# Jejunal versus duodenal Peyer's patch mucus metabolites in the Bactrian camel

Peyer's patches are lymphoid aggregates in the intestinal wall that take up luminal antigens; in Bactrian camels they are found in every segment of the small intestine. Mucus swabbed from the surface of jejunal patches was compared with mucus from duodenal patches of the same healthy camels using untargeted hydrophilic-interaction LC-MS in positive ion mode. The duodenum receives bile and pancreatic secretions, which shapes its luminal contents.

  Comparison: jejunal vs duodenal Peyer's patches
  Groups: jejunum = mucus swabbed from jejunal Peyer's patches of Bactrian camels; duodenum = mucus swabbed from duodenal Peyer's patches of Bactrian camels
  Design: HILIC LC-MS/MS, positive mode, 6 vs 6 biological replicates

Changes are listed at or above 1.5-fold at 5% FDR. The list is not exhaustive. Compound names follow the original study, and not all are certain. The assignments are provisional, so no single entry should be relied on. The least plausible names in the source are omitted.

Of 79 compounds compared, 2 were higher and 8 lower in “jejunum” than in “duodenum”.

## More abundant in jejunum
Name,Fold change
Nicotinamide,25-fold
7-Methylguanine,12-fold

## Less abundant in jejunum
Molecule,Fold change
Tyramine,200-fold
CAR 3:0,100-fold
Glycocholic acid,96-fold
Phosphocholine,46-fold
CAR 4:0,17-fold
Ala-Leu,16-fold
Ala-Gly,12-fold
CAR 6:0,7.8-fold

Glycocholic acid, a glycine-conjugated bile acid, is far lower over jejunal patches, as are tyramine, propionyl-, butyryl- and hexanoylcarnitine, phosphocholine and the dipeptides Ala-Gly and Ala-Leu. Nicotinamide and 7-methylguanine are higher in the jejunum. Surface mucus carries luminal bile and digesta, so segment differences partly reflect gut contents rather than the lymphoid tissue alone.